Title: Metabolites in liver of nude mice after ethanol applied to dorsal skin

Liver was collected from nude mice four hours after ethanol alone was swabbed on their dorsal skin, as vehicle controls for topical resveratrol. About 100 mg of tissue was homogenized in aqueous methanol and profiled by hydrophilic-interaction LC-MS in negative ion mode.

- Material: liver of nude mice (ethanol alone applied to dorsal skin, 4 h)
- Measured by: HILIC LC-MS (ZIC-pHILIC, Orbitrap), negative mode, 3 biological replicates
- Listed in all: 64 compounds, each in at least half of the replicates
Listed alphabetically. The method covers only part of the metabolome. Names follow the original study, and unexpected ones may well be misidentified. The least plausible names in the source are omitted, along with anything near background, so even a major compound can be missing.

- 1-Methyladenosine
- 6-Phosphogluconic acid
- Adenine
- AMP
- Asparagine
- Aspartic acid
- ATP
- CAR 2:0
- CAR 4:0
- CDP
- CDP-choline
- Citramalic acid
- Citric acid
- Citrulline
- Creatine
- CTP
- Diphosphoglyceric acid
- Ergothioneine
- Fructose 1,6-bisphosphate
- GDP
- GDP-glucose
- Gluconic acid
- Glutamic acid
- Glutamine
- Glutaric acid
- Glutathione disulfide
- Glycerol 2-phosphate
- Glycerophosphocholine
- GMP
- GTP
- Guanosine
- Histidine
- Hypoxanthine
- IMP
- Indoxyl sulfate
- Inosine
- Kynurenine
- Lysine
- Malic acid
- Methionine
- N-Acetylglutamic acid
- N-Acetylornithine
- NAD+
- NADP+
- Nicotinamide
- Ophthalmic acid
- Ornithine
- Pantothenic acid
- Phenylalanine
- Phosphoglyceric acid
- Proline
- S-Adenosylhomocysteine
- Sedoheptulose 7-phosphate
- Succinic acid
- Taurine
- Threonine
- Tryptophan
- Tyrosine
- UDP
- UDP-glucose
- UMP
- Uric acid
- Uridine
- UTP

Urea-cycle-related compounds (citrulline, ornithine, N-acetylglutamic acid) and pentose phosphate pathway intermediates (6-phosphogluconic acid, sedoheptulose 7-phosphate) are among the compounds detected.